**TG 20:5_32:1**

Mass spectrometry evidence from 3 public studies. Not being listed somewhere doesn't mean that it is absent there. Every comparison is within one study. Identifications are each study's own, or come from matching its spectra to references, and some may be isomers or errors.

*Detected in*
• breast cancer cell lines (Homo sapiens)	1 study
• EO771 cells (Mus musculus)	1 study
• blubber (Tursiops truncatus)	1 study

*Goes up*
• palmitoleic acid (5 µM, 2 days) vs DMSO — mouse EO771 breast cancer cells — 3-fold (n=3)